## Dopamine 3-O-sulfate

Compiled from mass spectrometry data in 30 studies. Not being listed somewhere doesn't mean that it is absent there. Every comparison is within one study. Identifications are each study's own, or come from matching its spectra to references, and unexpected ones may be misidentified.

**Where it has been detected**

* blood plasma (Homo sapiens)  13 studies
* blood serum (Homo sapiens)  6 studies
* urine (Homo sapiens)  4 studies
* feces (Homo sapiens)  2 studies
* blood serum (Mus musculus)  2 studies
* colostrum (Homo sapiens)  1 study
* breast milk (Homo sapiens)  1 study
* skin (Homo sapiens)  1 study
* patient-derived xenograft tumor (Homo sapiens with Mus musculus)  1 study
* meconium (Homo sapiens)  1 study
* fetal serum (Mus musculus)  1 study

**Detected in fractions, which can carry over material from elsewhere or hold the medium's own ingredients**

* urine, extracellular vesicles (Homo sapiens)  1 study

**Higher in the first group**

* fasting blood plasma of adults; Parkinson's disease vs healthy controls: 35× (n=50)

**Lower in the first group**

* skin biopsies from the lower leg of older human adults; chronic venous ulcer edge vs unwounded skin: 1.6× (n=9)
* urine (spot and 24-h) of adults in an inpatient feeding trial; ultra-processed diet vs unprocessed diet (2 weeks each, crossover): 2.3× (n=20)